Title: Digalacturonic acid

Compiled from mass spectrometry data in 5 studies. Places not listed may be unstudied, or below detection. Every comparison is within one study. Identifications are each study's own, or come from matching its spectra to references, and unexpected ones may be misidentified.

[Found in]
- feces (Homo sapiens)	2 studies
- inflorescence (Cannabis sativa)	1 study
- meconium (Homo sapiens)	1 study
- leaf (Nicotiana tabacum)	1 study